**Metabolites in LPS-activated mouse B cells from CD23-Cre control mice**

B cells were isolated from C57BL/6 mice that carry the CD23-Cre transgene but no Twinkle mutant, and were activated with bacterial lipopolysaccharide (LPS) in culture. These cells are the control for a model in which a dominant-negative Twinkle helicase depletes mitochondrial DNA in mature B cells and impairs oxidative phosphorylation. This sample was grown in ordinary, unlabelled glucose, and its methanol extract was profiled by reverse-phase LC-MS in negative ion mode.

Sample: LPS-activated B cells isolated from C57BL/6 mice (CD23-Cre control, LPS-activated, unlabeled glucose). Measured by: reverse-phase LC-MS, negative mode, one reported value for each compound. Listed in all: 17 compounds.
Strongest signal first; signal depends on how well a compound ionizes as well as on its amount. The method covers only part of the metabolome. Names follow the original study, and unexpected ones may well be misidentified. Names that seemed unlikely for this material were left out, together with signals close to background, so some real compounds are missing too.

Rank,Compound
1,Glutathione
2,Taurine
3,Malic acid
4,UDP-N-acetylglucosamine
5,Aspartic acid
6,UDP-galactose
7,IMP
8,GMP
9,2-Hydroxyglutaric acid
10,GABA
11,beta-Alanine
12,Glutamine
13,3-Ureidopropionic acid
14,LPE 16:0
15,PS 16:0_18:0
16,Succinyladenosine
17,Phenylalanine

The reduced thiol antioxidant glutathione leads the list, followed by taurine, the TCA-cycle intermediate malate and the nucleotide sugar UDP-N-acetylglucosamine, a substrate for glycosylation. Reverse-phase separation retains many very polar metabolites poorly. Taurine may partly come from the serum-containing culture medium.